## TG 18:0_36:2

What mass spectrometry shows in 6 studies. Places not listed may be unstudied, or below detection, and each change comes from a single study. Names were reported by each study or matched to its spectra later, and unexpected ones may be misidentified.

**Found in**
• blood plasma (Homo sapiens): 2 studies
• N/TERT-1 cells (Homo sapiens): 1 study
• 786-O xenograft tumor (Homo sapiens with Mus musculus): 1 study
• blood serum (Homo sapiens): 1 study
• EO771 cells (Mus musculus): 1 study

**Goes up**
• acute COVID-19 (at hospital admission) vs healthy controls, in EDTA blood plasma of adults: 1.8x (n=28)
• 6 months after COVID-19 hospitalization vs healthy controls, in EDTA blood plasma of adults: 1.7x (n=28)